Metabolites in wild-type C57BL/6N mouse plasma (reversed-phase HSS T3, negative ion mode)

Lithium-heparin plasma was prepared from blood collected by retro-orbital puncture from 16-week-old wild-type C57BL/6N male and female mice. Metabolites were analysed by untargeted reversed-phase chromatography on an HSS T3 column coupled to a time-of-flight mass spectrometer in negative ion mode. Only a modest number of features in this assay carry confident names.

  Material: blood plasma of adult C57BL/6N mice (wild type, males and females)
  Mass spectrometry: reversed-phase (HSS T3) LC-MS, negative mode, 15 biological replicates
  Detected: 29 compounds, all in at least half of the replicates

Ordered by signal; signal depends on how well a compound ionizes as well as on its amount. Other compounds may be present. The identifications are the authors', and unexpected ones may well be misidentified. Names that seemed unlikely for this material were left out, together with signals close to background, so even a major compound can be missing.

rank	name
1	Tryptophan
2	Taurine
3	Pyroglutamic acid
4	Palmitic acid
5	Glutamine
6	Azelaic acid
7	Lysine
8	Glutamic acid
9	Ornithine
10	Myristic acid
11	Arginine
12	Serine
13	Tyrosine
14	Threonine
15	2-Hydroxypalmitic acid
16	Asparagine
17	2-Aminoadipic acid
18	Methionine
19	Indole-3-propionic acid
20	N-Acetylglutamine
21	3-Hydroxydodecanoic acid
22	Aspartic acid
23	S1P
24	Hexadecanedioic acid
25	N-Acetylleucine
26	3-Methyladipic acid
27	Proline
28	2-Hydroxy-3-methylbutyric acid
29	N-Glycolylneuraminic acid

Tryptophan, taurine, pyroglutamic acid and palmitic acid give the strongest signals. Pyroglutamic acid can partly arise from cyclization of glutamine and glutamate during handling or in the ion source, so its signal need not all be endogenous.